# Disialyllactose

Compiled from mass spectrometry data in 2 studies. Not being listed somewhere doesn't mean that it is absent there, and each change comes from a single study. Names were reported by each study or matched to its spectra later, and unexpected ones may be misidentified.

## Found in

* milk (Bos grunniens); 1 study
* milk (Bos taurus); 1 study
* milk (Camelus bactrianus); 1 study
* milk (Capra hircus); 1 study
* milk (Equus asinus); 1 study
* feces (Homo sapiens); 1 study